Title: Ala-Ala

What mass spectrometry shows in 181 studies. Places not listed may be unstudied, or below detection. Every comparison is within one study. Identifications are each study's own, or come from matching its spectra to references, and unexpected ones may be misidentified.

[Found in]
- feces (Mus musculus)  26 studies
- feces (Homo sapiens)  17 studies
- liver (Mus musculus)  9 studies
- colon contents (Mus musculus)  5 studies
- cecal contents (Mus musculus)  4 studies
- blood serum (Mus musculus)  4 studies
- cultured cells (Staphylococcus aureus)  4 studies
- cultured cells (Escherichia coli)  3 studies
- saliva (Homo sapiens)  3 studies
- longissimus dorsi muscle (Ovis aries)  3 studies
- cecal contents (Rattus norvegicus)  3 studies
- cultured cells (Bacillus siamensis)  2 studies
- blood plasma (Bos taurus)  2 studies
- liver (Eleutheronema tetradactylum)  2 studies
- cecal contents (Gallus gallus)  2 studies
- AGS cells (Homo sapiens)  2 studies
- liver (Oncorhynchus mykiss)  2 studies
- rumen fluid (Ovis aries)  2 studies
- feces (Sus scrofa)  2 studies
- blood serum (Sus scrofa)  2 studies
- cultured cells (Acidithiobacillus ferrooxidans)  1 study
- intestinal contents (Acrossocheilus fasciatus)  1 study
- salivary gland (Aedes aegypti)  1 study
- cultured cells (Aeromonas veronii)  1 study
- jejunal contents (Anas platyrhynchos)  1 study
- hindgut (Apis mellifera)  1 study
- mycelium (Aspergillus fumigatus)  1 study
- fruiting body (Auricularia heimuer)  1 study
- cultured cells (Bacteria)  1 study
- midgut (Bombyx mori)  1 study
- whole organism (Bombyx mori)  1 study
- whole larva (Bombyx mori)  1 study
- jejunal contents (Bos taurus)  1 study
- blood serum (Bos taurus)  1 study
- ovary (Canis lupus familiaris)  1 study
- rectal contents (Capra hircus)  1 study
- ovary (Capra hircus)  1 study
- uterus (Capra hircus)  1 study
- leaf (Chimonobambusa quadrangularis)  1 study
- sperm (Crassostrea gigas)  1 study
- intestinal contents (Cyprinus carpio)  1 study
- hindgut (Cyprinus carpio)  1 study
- hindgut (Cyprinus carpio with Aeromonas hydrophila)  1 study
- head (Drosophila melanogaster)  1 study
- brain (Eleutheronema tetradactylum)  1 study
- hepatopancreas (Eriocheir sinensis)  1 study
- mycelium (Fusarium oxysporum)  1 study
- intestinal contents (Gallus gallus)  1 study
- blood serum (Gallus gallus)  1 study
- seminal plasma (Gallus gallus)  1 study
- cecum (Gallus gallus)  1 study
- jejunal contents (Gallus gallus)  1 study
- liver (Gallus gallus)  1 study
- leaf (Glycine max)  1 study
- root (Glycine max)  1 study
- seed (Glycine max)  1 study
- stem (Glycine max)  1 study
- cultured cells (Hannaella zeae)  1 study
- cultured cells (Helicobacter pylori)  1 study
- HONE-1 cells (Homo sapiens)  1 study
- blood plasma (Homo sapiens)  1 study
- bronchoalveolar lavage fluid (Homo sapiens)  1 study
- left atrial appendage (Homo sapiens)  1 study
- tear fluid (Homo sapiens)  1 study
- AGS cells (Homo sapiens with Helicobacter pylori)  1 study
- AGS cells (Homo sapiens with Helicobacter pylori with Latilactobacillus sakei)  1 study
- H9 embryonic stem cells (Homo sapiens)  1 study
- colorectum (Homo sapiens)  1 study
- mycelium (Kitasatospora aureofaciens)  1 study
- cultured cells (Klebsiella pneumoniae)  1 study
- cultured cells (Komagataella phaffii)  1 study
- anterior insular cortex (Macaca fascicularis)  1 study
- parietal cortex (Macaca fascicularis)  1 study
- primary visual cortex (Macaca fascicularis)  1 study
- colon (Macaca fascicularis)  1 study
- cecal contents (Mus musculus with Clostridioides difficile)  1 study
- duodenal contents (Mus musculus)  1 study
- jejunal contents (Mus musculus)  1 study
- ileal contents (Mus musculus)  1 study
- heart (Mus musculus)  1 study
- feces (Mus musculus with Rhizopus microsporus)  1 study
- colon (Mus musculus)  1 study
- hepatocellular carcinoma (Mus musculus)  1 study
- jejunum (Mus musculus)  1 study
- tumor-associated macrophages (Mus musculus)  1 study
- intestine (Mus musculus)  1 study
- gastrocnemius muscle (Mus musculus)  1 study
- blood plasma (Mus musculus)  1 study
- stomach (Mus musculus)  1 study
- bone marrow stromal cells (Mus musculus)  1 study
- longissimus dorsi muscle (Oryctolagus cuniculus)  1 study
- feces (Panthera tigris altaica)  1 study
- cultured cells (Pasteurella multocida)  1 study
- cultured cells (Proteus mirabilis)  1 study
- blood serum (Rattus norvegicus)  1 study
- liver (Rattus norvegicus)  1 study
- colon (Rattus norvegicus)  1 study
- feces (Rattus norvegicus)  1 study
- INS-1 cells (Rattus norvegicus)  1 study
- cultured cells (Salmonella enterica)  1 study
- intestine (Seriola dumerili)  1 study
- intestinal contents (Siniperca chuatsi)  1 study
- leaf (Solanum tuberosum)  1 study
- cultured cells (Streptomyces ambofaciens)  1 study
- cultured cells (Streptomyces coelicolor)  1 study
- oocytes (Sus scrofa)  1 study
- blood plasma (Sus scrofa)  1 study
- cecal content (Sus scrofa)  1 study
- placenta (Sus scrofa)  1 study
- pupa (Telenomus remus)  1 study
- fruiting body (Tremella fuciformis)  1 study
- fermented mung bean sour liquid (microbial community with Vigna radiata)  1 study
- compost (microbial community)  1 study
- cultured cells (microbial community)  1 study
- enrichment culture (microbial community)  1 study

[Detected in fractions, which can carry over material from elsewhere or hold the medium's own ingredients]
- cultured cells, culture medium (Akkermansia muciniphila)  1 study
- cell suspension culture, soluble fraction (Arabidopsis thaliana)  1 study
- cultured cells, culture medium (Aspergillus fumigatus)  1 study
- cultured cells, culture medium (Bacillus subtilis)  1 study
- duodenum, mucus (Camelus bactrianus)  1 study
- cultured cells, culture medium (Enterococcus faecium)  1 study
- cultured cells, culture medium (Lacticaseibacillus rhamnosus)  1 study
- cultured cells, culture medium (Saccharomyces cerevisiae)  1 study
- cultured cells, culture medium (Sphingomonas montis)  1 study
- cultured cells, culture medium (Streptomyces sp. HU2014)  1 study

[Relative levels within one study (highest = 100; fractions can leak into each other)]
- Camelus bactrianus: duodenum mucus 100, ileum mucus 1, jejunum mucus 1

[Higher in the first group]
- 6400 µmol/L uric acid (48 h) vs plain MRS medium [conditioned MRS culture medium of Limosilactobacillus fermentum strain M5e grown anaerobically]: 2x (n=3)
- fumarate vs glucose as carbon source [Escherichia coli K-12 cells grown in shake flasks]: 1.7x (n=3)
- pyruvate vs glucose as carbon source [Escherichia coli K-12 cells grown in shake flasks]: 3x (n=3)
- doxorubicin (5 mg/kg weekly, 5 weeks) vs saline [feces of male C57BL/6 mice]: 2.1x (n=8)
- 12 h vs 1 h of fermentation [mung bean sour liquid, a traditionally fermented food]: 2.5x (n=6)
- 24 h vs 1 h of fermentation [mung bean sour liquid, a traditionally fermented food]: 1.9x (n=6)
- yogurt (fermented) vs non-fermented milk [lyophilized dairy products made from cow's milk]: quantified only in yogurt (n=5)
- high-protein low-oil substitution line vs Suinong14 [roots of Glycine max plants at 85 days]: 1.9x (n=6)
- aaNAT1 RNAi vs GUS dsRNA control [salivary glands of Aedes aegypti mosquitoes]: 3.1x (n=3)

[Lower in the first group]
- Sphingomonas paucimobilis-conditioned vs uninoculated LB medium [LB broth culture supernatant for Sphingomonas paucimobilis]: 2.6x (n=3)
- stationary phase (1 d) vs exponential phase, on glucose [Escherichia coli K-12 cells grown in shake flasks]: 1.8x (n=3)
- cefaclor exposure vs no antibiotic [feces of male C57BL/6J mice]: 1.7x (n=10)
- high-fat high-sucrose diet vs low-fat low-sucrose diet [liver of C57BL/6 mice]: 2.4x (n=8)
- 2 °C vs 26 °C for 4 h [pupae of the egg parasitoid Telenomus remus dissected from Spodoptera frugiperda host eggs]: 1.7x (n=6)

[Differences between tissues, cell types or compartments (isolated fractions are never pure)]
- colonic vs duodenal contents, control mice [Mus musculus]: 3.8x lower (n=6)
- ileal vs duodenal Peyer's patches [Camelus bactrianus mucus]: 75x lower (n=6)
- jejunal vs duodenal Peyer's patches [Camelus bactrianus mucus]: 120x lower (n=6)